## Val-Ser

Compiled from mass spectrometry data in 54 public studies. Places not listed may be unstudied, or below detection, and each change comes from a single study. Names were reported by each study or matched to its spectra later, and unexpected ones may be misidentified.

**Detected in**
• feces (Mus musculus) [11 studies]
• liver (Mus musculus) [3 studies]
• colon contents (Mus musculus) [3 studies]
• feces (Homo sapiens) [2 studies]
• intestinal contents (Acrossocheilus fasciatus) [1 study]
• cultured cells (Alexandrium pacificum) [1 study]
• mycelium (Aspergillus fumigatus) [1 study]
• fruiting body (Auricularia heimuer) [1 study]
• cultured cells (Bacillus siamensis) [1 study]
• whole organism (Bombyx mori) [1 study]
• feces (Cervus elaphus) [1 study]
• hindgut (Cyprinus carpio) [1 study]
• hindgut (Cyprinus carpio with Aeromonas hydrophila) [1 study]
• intestinal contents (Cyprinus carpio) [1 study]
• liver (Eleutheronema tetradactylum) [1 study]
• hepatopancreas (Eriocheir sinensis) [1 study]
• cultured cells (Escherichia coli) [1 study]
• blood plasma (Gallus gallus) [1 study]
• blood plasma (Gallus gallus with Mycoplasma synoviae) [1 study]
• cecal contents (Gallus gallus) [1 study]
• cecum (Gallus gallus) [1 study]
• jejunal contents (Gallus gallus) [1 study]
• liver (Homo sapiens) [1 study]
• blood plasma (Homo sapiens) [1 study]
• saliva (Homo sapiens) [1 study]
• activated T cells (Homo sapiens) [1 study]
• feces (Mus musculus with Rhizopus microsporus) [1 study]
• intestinal contents (Mus musculus) [1 study]
• cecal contents (Mus musculus) [1 study]
• gut contents (Mus musculus) [1 study]
• rumen fluid (Ovis aries) [1 study]
• gill (Penaeus vannamei) [1 study]
• flower (Piper sarmentosum) [1 study]
• fruit (Piper sarmentosum) [1 study]
• stem (Piper sarmentosum) [1 study]
• cultured cells (Proteus mirabilis) [1 study]
• root (Prunus mume with Prunus persica) [1 study]
• root (Prunus mume) [1 study]
• blood plasma (Rattus norvegicus) [1 study]
• sausage (Sus scrofa) [1 study]
• fruiting body (Tremella fuciformis) [1 study]

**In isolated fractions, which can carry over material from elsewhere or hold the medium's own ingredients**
• cell suspension culture, soluble fraction (Arabidopsis thaliana) [1 study]
• cultured cells, culture medium (Bacillus subtilis) [1 study]
• cultured cells, culture medium (Saccharomyces cerevisiae) [1 study]
• synthetic bacterial community culture, culture medium (microbial community) [1 study]
• gut microbiome culture, culture medium (microbial community) [1 study]

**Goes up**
• high-fat diet vs control diet — feces of mice — 5.4× (n=3)
• storage at 20 °C for 8 days vs day 0 — preservative-free low-temperature pork sausage in natural porcine casing — 1.7× (n=6)
• storage at 20 °C for 10 days vs day 0 — preservative-free low-temperature pork sausage in natural porcine casing — 1.7× (n=6)
• storage at 20 °C for 12 days vs day 0 — preservative-free low-temperature pork sausage in natural porcine casing — 2.4× (n=6)

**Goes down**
• 10 mM lactic acid vs control medium (12 days) — human T cells expanded in culture from peripheral blood mononuclear cells after anti-CD3/CD28 activation — 2× (n=4)
• Hypsizygus marmoreus vs none, both on a high-fat diet — feces of mice — 2.2× (n=5)
• wild vs captive red deer — feces of Gansu red deer (Cervus elaphus kansuensis) — 1.6× (n=6)